# Chlorophyll b

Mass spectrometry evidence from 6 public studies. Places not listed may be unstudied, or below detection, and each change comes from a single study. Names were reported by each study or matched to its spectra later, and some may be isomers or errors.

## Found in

- berry (Vitis vinifera) [2 studies]
- seedling (Arabidopsis thaliana) [1 study]
- ovary (Solanum lycopersicum) [1 study]
- flower (Vitex negundo) [1 study]
- sinking marine particles (microbial community) [1 study]

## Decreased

- pollinated vs unpollinated, 2 days after anthesis, wild type [ovaries of Solanum lycopersicum cv. Micro-Tom plants]: 1.7× (n=6)
- pollinated vs unpollinated, 4 days after anthesis, wild type [ovaries of Solanum lycopersicum cv. Micro-Tom plants]: 1.7× (n=6)
- procera mutant vs wild type, unpollinated, 2 days after anthesis [ovaries of Solanum lycopersicum cv. Micro-Tom plants]: 1.8× (n=6)
- procera mutant vs wild type, unpollinated, 4 days after anthesis [ovaries of Solanum lycopersicum cv. Micro-Tom plants]: 1.5× (n=6)
- 300 m vs 150 m depth [sinking particles (marine snow) collected by net trap in the North Pacific Subtropical Gyre]: 3.1× (n=13)